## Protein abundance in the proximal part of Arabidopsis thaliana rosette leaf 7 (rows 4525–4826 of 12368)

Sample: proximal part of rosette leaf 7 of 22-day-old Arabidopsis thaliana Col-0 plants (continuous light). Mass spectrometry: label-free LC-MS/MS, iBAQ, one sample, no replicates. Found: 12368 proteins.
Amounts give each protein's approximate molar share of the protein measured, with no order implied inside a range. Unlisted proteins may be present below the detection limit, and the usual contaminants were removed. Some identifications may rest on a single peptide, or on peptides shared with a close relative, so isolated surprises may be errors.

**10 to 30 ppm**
  3beta-hydroxysteroid-dehydrogenase/decarboxylase isoform 1 (3BETAHSD/D1)
  Amino acid permease 1 (AAP1)
  Choline/ethanolaminephosphotransferase 1 (AAPT1)
  ABC transporter B family member 27 (ABCB27)
  ABC transporter G family member 32 (ABCG32)
  Acyl carrier protein 1, chloroplastic (ACP1)
  Probable aminotransferase ACS10 (ACS10)
  Arogenate dehydratase/prephenate dehydratase 1, chloroplastic (ADT1)
  PHD finger protein ALFIN-LIKE 7 (AL7)
  Aldehyde dehydrogenase 22A1 (ALDH22A1)
  Calcium-dependent mitochondrial ATP-magnesium/phosphate carrier protein 1 (APC1)
  TFIIE-alpha 1 (At1g03280)
  Uncharacterized protein At1g03900 (At1g03900)
  Selenoprotein F (At1g05720)
  AT1G08220-like protein (At1g08220)
  TRAF-type domain-containing protein (At1g09920)
  non-specific serine/threonine protein kinase (At1g10380)
  Transmembrane emp24 domain-containing protein p24delta7 (At1g14010)
  AT1G19140
  Vacuolar ATPase assembly protein VMA22 (At1g20770)
  Pentatricopeptide repeat-containing protein At1g22960, mitochondrial (At1g22960)
  AT1G25260
  AT1G25570
  Pentatricopeptide repeat-containing protein At1g26460, mitochondrial (At1g26460)
  Uncharacterized protein At1g27385 (At1g27385)
  Patatin (At1g33270)
  Calcium-dependent lipid-binding family protein (At1g48090)
  Uncharacterized protein At1g48110 (At1g48110)
  Uncharacterized protein (At1g48950)
  (thale cress) hypothetical protein (At1g49740)
  DCC family protein At1g52590, chloroplastic (At1g52590)
  Small ribosomal subunit protein mS78 (rPPR3a) (At1g55890)
  Cytochrome P450 (At1g64950)
  Eukaryotic translation initiation factor 3 subunit J (At1g66070)
  F-actin-capping protein subunit beta (At1g71790)
  At1g72690 (At1g72690)
  Steroid 5-alpha reductase C-terminal domain-containing protein (At1g73650)
  AT1G77420
  (thale cress) hypothetical protein (At1g80630)
  At1g80930/F23A5_23 (At1g80930)
  Nucleic acid binding/RNA binding protein (At2g02570)
  At2g03640 (At2g03640)
  AP-4 complex subunit sigma (At2g19790)
  Probable receptor-like protein kinase At2g23200 (At2g23200)
  Uncharacterized protein At2g39795, mitochondrial (At2g39795)
  At2g40980 (At2g40980)
  Nucleusenvelope protein (At2g43630)
  2'-phosphotransferase (At2g45330)
  Probable pre-mRNA-splicing factor ATP-dependent RNA helicase DEAH3 (At2g47250)
  Threonylcarbamoyl-AMP synthase (At3g01920)
  (thale cress) hypothetical protein (At3g03150)
  PITH domain-containing protein At3g04780 (At3g04780)
  F-actin-capping protein subunit alpha (At3g05520)
  Zinc finger CCCH domain-containing protein 34 (At3g06410)
  Pectin lyase-like superfamily protein (At3g06770)
  Fes1A (At3g09350)
  2-C-methyl-D-erythritol 4-phosphate cytidylyltransferase (At3g13410)
  Serine-threonine kinase receptor-associated protein (At3g15610)
  Dipeptide epimerase (At3g18270)
  Senescence/dehydration-associated protein-like protein (At3g21600)
  AT3g24190/MUJ8_17 (At3g24190)
  AAA-type ATPase family protein / ankyrin repeat family protein (At3g24530)
  Eukaryotic aspartyl protease family protein (At3g25700)
  Alpha-galactosidase (At3g26380)
  Pollen Ole e 1 allergen and extensin family protein (At3g26960)
  Probably inactive leucine-rich repeat receptor-like protein kinase At3g28040 (At3g28040)
  Nucleotide exchange factor Fes1 domain-containing protein (At3g51980)
  Transducin/WD40 repeat-like superfamily protein (At3g53390)
  (thale cress) hypothetical protein (At3g54000)
  AT3g56820/T8M16_150 (At3g56820)
  AT3G58110
  S-adenosyl-L-methionine-dependent methyltransferases superfamily protein (At3g60910)
  RING-type E3 ubiquitin transferase (At3g61180)
  NAD(P)-binding Rossmann-fold superfamily protein (At4g00560)
  Uncharacterized protein At4g01290 (At4g01290)
  non-specific serine/threonine protein kinase (At4g01330)
  T14P8.17 (At4g02360)
  Uncharacterized protein At4g02480 (At4g02480)
  Glutaredoxin-like protein (At4g08280)
  Putative transcription elongation factor SPT5 homolog 1 (At4g08350)
  At4g15770 (At4g15770)
  Dynein light chain (At4g15930)
  Probable 3-hydroxyisobutyrate dehydrogenase, mitochondrial (At4g20930)
  Ubiquitin C-terminal hydrolases superfamily protein (At4g22285)
  PPPDE domain-containing protein (At4g25680)
  Vesicle transport protein (At4g26550)
  Molybdate-anion transporter (At4g27720)
  DNA topoisomerase (At4g31210)
  Coatomer subunit beta-2 (At4g31490)
  G-protein coupled receptor (At4g36440)
  (thale cress) hypothetical protein (At4g36500)
  Acetamidase/Formamidase family protein (At4g37560)
  AT4G38040 protein (At4g38040)
  (thale cress) hypothetical protein (At5g01200)
  non-specific serine/threonine protein kinase (At5g01950)
  Uncharacterized protein (At5g03660)
  (thale cress) hypothetical protein (At5g13310)
  Probable methyltransferase PMT9 (At5g14430)
  Uncharacterized protein At5g15610 (At5g15610)
  ADP-glucose phosphorylase (At5g18200)
  Probable receptor-like protein kinase At5g18500 (At5g18500)
  Zinc finger CCCH domain-containing protein 58 (At5g18550)
  Alpha/beta-Hydrolases superfamily protein (At5g19630)
  At5g22020 (At5g22020)
  AT5G22340
  Uncharacterized protein At5g23575 (At5g23575)
  Mevalonate kinase (At5g27450)
  AT5G35430
  DSBA-like thioredoxin domain-containing protein (At5g38900)
  AT5G42090
  AT5G42150
  AT5G43460
  Berberine bridge enzyme-like 27 (At5g44410)
  NADH dehydrogenase [ubiquinone] 1 beta subcomplex subunit 8, mitochondrial (At5g47570)
  At5g48335 (At5g48335)
  Bifunctional inhibitor/plant lipid transfer protein/seed storage helical domain-containing protein (At5g48490)
  Transport inhibitor response 1-like protein (At5g49980)
  AT5G51400
  Fe2OG dioxygenase domain-containing protein (At5g51880)
  TBC1 domain family member 15 (At5g52580)
  Large ribosomal subunit protein bL9c (At5g53070)
  Zinc protease PQQL-like (At5g56730)
  Srp40 C-terminal domain-containing protein (At5g57120)
  Sialidase domain-containing protein (At5g57700)
  YTH domain-containing family protein (At5g58190)
  Phosphoesterase (At5g58200)
  Probable inactive receptor kinase At5g58300 (At5g58300)
  E3 ubiquitin-protein ligase listerin (At5g58410)
  AT5G59840
  AT5G64670
  starch synthase (At5g65685)
  Uncharacterized protein (At5g65960)
  AT5G66860
  Pentatricopeptide repeat-containing protein At5g21222 (ATC401)
  Autophagy-related protein 18a (ATG18A)
  Ubiquitin-like modifier-activating enzyme atg7 (ATG7)
  Autophagy-related protein 8a (ATG8A)
  Autophagy-related protein 9 (ATG9)
  BRASSINOSTEROID INSENSITIVE 1-associated receptor kinase 1 (BAK1)
  Beta-adaptin-like protein C (BETAC-AD)
  Beta-galactosidase 15 (BGAL15)
  GTP-binding protein BRASSINAZOLE INSENSITIVE PALE GREEN 2, chloroplastic (BPG2)
  Beta-D-xylosidase 3 (BXL3)
  Probable beta-D-xylosidase 5 (BXL5)
  Callose synthase 10 (CALS10)
  Protein C2-DOMAIN ABA-RELATED 11 (CAR11)
  Protein COFACTOR ASSEMBLY OF COMPLEX C SUBUNIT B CCB2, chloroplastic (CCB2)
  CBL-interacting serine/threonine-protein kinase 23 (CIPK23)
  CBL-interacting serine/threonine-protein kinase 26 (CIPK26)
  CBL-interacting serine/threonine-protein kinase 9 (CIPK9)
  Probable choline kinase 1 (CK1)
  Casein kinase II subunit beta-1 (CKB1)
  Casein kinase 1-like protein 11 (CKL11)
  Cyclin-dependent kinases regulatory subunit 2 (CKS2)
  Chorismate mutase 2 (CM2)
  Conserved oligomeric Golgi complex subunit 3 (COG3)
  Conserved oligomeric Golgi complex subunit 4 (COG4)
  Conserved oligomeric Golgi complex subunit 6 (COG6)
  Coronatine-insensitive protein 1 (COI1)
  Calcium-dependent protein kinase 32 (CPK32)
  Protein CHLORORESPIRATORY REDUCTION 42, chloroplastic (CRR42)
  Protein CHLORORESPIRATORY REDUCTION 7, chloroplastic (CRR7)
  Protein CROWDED NUCLEI 4 (CRWN4)
  Peptidyl-prolyl cis-trans isomerase CYP21-1 (CYP21-1)
  Cytochrome P450 71B34 (CYP71B34)
  Cytochrome P450 81D1 (CYP81D1)
  Phospholipase A1-Igamma2, chloroplastic (DALL3)
  Diacylglycerol kinase 7 (DGK7)
  Protein DMP2 (DMP2)
  Dolichol-phosphate mannosyltransferase subunit 1 (DPMS1)
  Dual specificity protein phosphatase 1B (DSPTP1B)
  Pyruvate dehydrogenase E1 component subunit beta-3, chloroplastic (E1-BETA-2)
  Golgi apparatus membrane protein-like protein ECHIDNA (ECH)
  Glycosyltransferase-like KOBITO 1 (ELD1)
  Protein EXORDIUM-like 5 (EXL5)
  Dehydrogenase/reductase SDR family member FEY (FEY)
  Dihydroneopterin aldolase 2 (FOLB2)
  Phytochrome-associated serine/threonine-protein phosphatase 1 (FYPP1)
  Probable galacturonosyltransferase 7 (GAUT7)
  Golgin candidate 6 (GC6)
  Glycosylinositol phosphorylceramide mannosyl transferase 1 (GMT1)
  GCN5-related N-acetyltransferase 5, chloroplastic (GNAT5)
  ARF guanine-nucleotide exchange factor GNL1 (GNL1)
  Golgi SNAP receptor complex member 1-2 (GOS12)
  Histone deacetylase 5 (HDA5)
  DExH-box ATP-dependent RNA helicase DExH10 (HEN2)
  Homogentisate 1,2-dioxygenase (HGO)
  HIPL1 protein (HIPL1)
  Heavy metal-associated isoprenylated plant protein 26 (HIPP26)
  WD40 repeat-containing protein HOS15 (HOS15)
  Glyoxylate/hydroxypyruvate reductase HPR3 (HPR3)
  Phytochromobilin:ferredoxin oxidoreductase, chloroplastic (HY2)
  Isopentenyl phosphate kinase (IPK)
  Protein IQ-DOMAIN 28 (IQD28)
  J domain-containing protein required for chloroplast accumulation response 1 (JAC1)
  3-ketoacyl-CoA synthase 12 (KCS12)
  3-ketoacyl-CoA synthase 9 (KCS9)
  SNF1-related protein kinase catalytic subunit alpha KIN11 (KIN11)
  Stress-induced protein KIN2 (KIN2)
  SNF1-related protein kinase regulatory subunit beta-2 (KINB2)
  Long chain acyl-CoA synthetase 2 (LACS2)
  Lon protease homolog 2, peroxisomal (LON2)
  Leucine-rich repeat protein 1 (LRR1)
  GTPase LSG1-2 (LSG1-2)
  Non-specific lipid transfer protein GPI-anchored 14 (LTPG14)
  Protein LURP1 (LURP1)
  Protein transport protein SEC16A homolog (MAG5)
  Mannan endo-1,4-beta-mannosidase 2 (MAN2)
  N6-mAMP deaminase (MAPDA)
  Membrane-associated progesterone-binding protein 4 (MAPR4)
  Protein METHYLENE BLUE SENSITIVITY 2 (MBS2)
  Pentatricopeptide repeat-containing protein At3g53700, chloroplastic (MEE40)
  Putative methylesterase 14, chloroplastic (MES14)
  GrpE protein homolog 1, mitochondrial (Mge1)
  Cell division topological specificity factor homolog, chloroplastic (MINE1)
  Protein MEI2-like 5 (ML5)
  Adenylyltransferase and sulfurtransferase MOCS3 (MOCS3)
  Transportin MOS14 (MOS14)
  Protein MOS2 (MOS2)
  WD-40 repeat-containing protein MSI2 (MSI2)
  Nicotinamide adenine dinucleotide transporter 2, mitochondrial (NDT2)
  NF-YC11
  Non-specific phospholipase C3 (NPC3)
  DNA-directed RNA polymerase II subunit RPB1 (NRPB1)
  Thiohydroximate-O-sulfate sulfur/sulfate-lyase (nitrile-forming) NSP3 (NSP3)
  Outer envelope membrane protein 7 (OEP7)
  O-fucosyltransferase 29 (OFUT29)
  Organelle RRM domain-containing protein 2, mitochondrial (ORRM2)
  Lipase-like PAD4 (PAD4)
  Peptidyl-prolyl cis-trans isomerase PASTICCINO1 (PAS1)
  Proteasome subunit beta type-5-B (PBE2)
  Protein disulfide-isomerase 5-1 (PDIL5-1)
  Plastid division protein PDV2 (PDV2)
  Phytyl ester synthase 1, chloroplastic (PES1)
  ATP-dependent 6-phosphofructokinase 7 (PFK7)
  Probable 6-phosphogluconolactonase 2 (PGL2)
  Probable pectinesterase/pectinesterase inhibitor 32 (PME32)
  Potassium transporter 13 (POT13)
  16 kDa phloem protein 2 (PP16-2)
  Profilin-3 (PRF3)
  Photosystem I reaction center subunit VI-2, chloroplastic (PSAH2)
  Protein PTST homolog 3, chloroplastic (PTST)
  U-box domain-containing protein 13 (PUB13)
  U-box domain-containing protein 4 (PUB4)
  Plant UBX domain-containing protein 11 (PUX11)
  Plant UBX domain-containing protein 3 (PUX3)
  Riboflavin biosynthesis protein PYRR, chloroplastic (PYRR)
  Ras-related protein RABA1d (RABA1D)
  RHOMBOID-like protein 2 (RBL2)
  Protein RISC-INTERACTING CLEARING 3'-5' EXORIBONUCLEASE 2 (RICE2)
  Receptor-like protein 4 (RLP4)
  Protein RMD5 homolog (RMD5)
  Rho GTPase-activating protein 7 (ROPGAP7)
  26S proteasome non-ATPase regulatory subunit 1 homolog B (RPN2B)
  26S proteasome non-ATPase regulatory subunit 3 homolog B (RPN3B)
  Reticulon-like protein B8 (RTNLB8)
  SAE1B-2
  Subtilisin-like protease SBT1.1 (SBTI1.1)
  Serine/arginine-rich splicing factor SC35 (SC35)
  DENN domain and WD repeat-containing protein SCD1 (SCD1)
  Scarecrow-like protein 5 (SCL5)
  Protein transport protein SEC23 A (SEC23A)
  Protein transport protein SEC23 D (SEC23D)
  Exocyst complex component SEC3A (SEC3A)
  Splicing factor-like protein 1 (SF1)
  Structural maintenance of chromosomes protein 1 (SMC1)
  Squalene epoxidase 5 (SQE5)
  Serine/arginine-rich splicing factor SR45 (SR45)
  Serine/threonine-protein kinase SRK2C (SRK2C)
  Signal recognition particle 14 kDa protein (SRP14)
  Sucrose transport protein SUC1 (SUC1)
  Protein trichome birefringence-like 45 (TBL45)
  Transcription factor TCP21 (TCP21)
  Tubulin-folding cofactor B (TFCB)
  Tubulin-folding cofactor E (TFCE)
  G patch domain-containing protein TGH (TGH)
  Bifunctional dihydrofolate reductase-thymidylate synthase 1 (THY-1)
  Protein TIC 20-II, chloroplastic (TIC20-II)
  Topless-related protein 4 (TPR4)
  tRNase Z TRZ2, chloroplastic (TRZ2)
  Tubulin beta-8 chain (TUBB8)
  Ubiquitin carboxyl-terminal hydrolase 3 (UBP3)
  UDP-glycosyltransferase 84A2 (UGT84A2)
  Probable uridine nucleosidase 2 (URH2)
  Protein VASCULAR ASSOCIATED DEATH 1, chloroplastic (VAD1)
  Vacuolar protein sorting-associated protein 25 (VPS25)
  Vacuolar protein sorting-associated protein 9A (VPS9A)
  Vesicle transport v-SNARE 12 (VTI12)
  Wall-associated receptor kinase-like 8 (WAKL8)
  Probable E3 ubiquitin-protein ligase WAVH2 (WAVH2)
  LIM domain-containing protein WLIM2a (WLIN2A)
  Xanthine dehydrogenase 1 (XDH1)
  Probable xyloglucan endotransglucosylase/hydrolase protein 8 (XTH8)
  Zinc finger CCCH domain-containing protein 63 (ZFWD2)

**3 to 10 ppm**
  Aspartokinase 3, chloroplastic (AK3)
  (thale cress) hypothetical protein (At1g71080)
  Alpha/beta-Hydrolases superfamily protein (At3g44510)
  AT5G08450
  Histone deacetylase HDT4 (HDT4)
  Nucleoside hydrolase 3 (NSH3)
  Phosphatidylinositol 4-kinase alpha 1 (PI4KA1)
  Serine/threonine-protein kinase STY46 (STY46)